## Berry carotenoids in unirrigated versus irrigated Tocai Friulano grapevines at 68 days after flowering

Tocai Friulano grapevines in a field trial were either irrigated to keep stem water potential above −0.8 MPa or not irrigated, so that they suffered water deficit through a prolonged drought. Whole berries were sampled 68 days after flowering, around the onset of ripening. Carotenoids, chlorophylls and tocopherols were quantified by liquid chromatography with diode-array detection. The unirrigated vines received their first rescue irrigation one day before this sampling.

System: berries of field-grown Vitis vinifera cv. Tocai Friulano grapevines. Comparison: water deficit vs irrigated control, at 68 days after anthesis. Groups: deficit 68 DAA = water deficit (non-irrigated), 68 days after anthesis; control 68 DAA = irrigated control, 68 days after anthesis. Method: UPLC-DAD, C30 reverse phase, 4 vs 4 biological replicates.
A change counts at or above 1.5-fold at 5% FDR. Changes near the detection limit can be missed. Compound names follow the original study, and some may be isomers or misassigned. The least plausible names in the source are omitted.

Of 12 compounds tested, none was higher and 4 lower in “deficit 68 DAA” than in “control 68 DAA”.

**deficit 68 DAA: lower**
name	fold change	same direction in	q
Violaxanthin	2.3×	4/4	0.0008
beta-Carotene	1.8×	4/4	3e-05
Neoxanthin	1.5×	4/4	0.001
Lutein 5,6-epoxide	1.5×	4/4	0.002

Four carotenoids are lower under water deficit: violaxanthin and beta-carotene most, and neoxanthin and lutein 5,6-epoxide less. These same pigments decline steeply in all vines around this stage, so faster progress into ripening in the stressed vines may account for part of the difference.